**Brain lipids of 32-week-old versus 4-week-old C57BL/6J mice (positive-mode lipidomics)**

Whole brains from C57BL/6J mice of several ages were extracted with MTBE/methanol and analysed by reversed-phase UPLC-MS/MS in positive ion mode, with lipids identified by spectral library matching and quantified in absolute terms using class-specific response factors. This page compares adult mice at 32 weeks with juvenile mice at 4 weeks.

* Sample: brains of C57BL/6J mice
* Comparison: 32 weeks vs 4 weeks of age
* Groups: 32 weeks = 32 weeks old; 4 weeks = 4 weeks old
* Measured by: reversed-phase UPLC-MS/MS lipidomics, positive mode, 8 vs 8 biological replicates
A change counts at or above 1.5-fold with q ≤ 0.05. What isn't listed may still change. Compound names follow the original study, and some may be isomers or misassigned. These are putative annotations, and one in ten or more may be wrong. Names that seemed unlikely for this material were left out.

Of 14 compounds tested, 3 were higher and 1 lower in “32 weeks” than in “4 weeks”.

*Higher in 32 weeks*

| metabolite | fold | replicates agreeing |
| --- | --- | --- |
| HexCer 18:1;O2/24:1 | 2.8-fold | 8/8 |
| HexCer 18:1;O2/22:0 | 2.6-fold | 8/8 |
| Cer 18:1;O2/24:1 | 1.7-fold | 8/8 |

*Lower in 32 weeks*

| compound | fold | replicates agreeing |
| --- | --- | --- |
| SHexCer 18:1;O2/18:0 | 1.6-fold | 8/8 |

The three higher lipids are sphingolipids with very-long acyl chains (hexosylceramides with 24:1 and 22:0, and ceramide with 24:1), while a sulfatide carrying a shorter 18:0 chain is lower. Hexosylceramides and sulfatides are major myelin lipids. Because 4-week-old mice are still myelinating, this contrast mixes brain maturation with aging.